Thyroxine

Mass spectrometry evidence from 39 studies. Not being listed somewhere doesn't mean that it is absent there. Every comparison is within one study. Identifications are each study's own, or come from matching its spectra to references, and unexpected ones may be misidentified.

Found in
  blood plasma (Homo sapiens): 15 studies
  blood serum (Homo sapiens): 10 studies
  blood serum (Mus musculus): 9 studies
  blood plasma (Mus musculus): 3 studies
  cerebrospinal fluid (Homo sapiens): 1 study
  blood serum (Sus scrofa): 1 study